## DGDG 34:6

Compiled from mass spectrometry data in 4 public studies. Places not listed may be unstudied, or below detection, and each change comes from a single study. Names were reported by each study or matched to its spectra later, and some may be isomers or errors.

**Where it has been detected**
seedling (Arabidopsis thaliana); 1 study
cultured cells (Chaetoceros tenuissimus); 1 study
leaf (Solanum lycopersicum); 1 study
ocean water column (microbial community); 1 study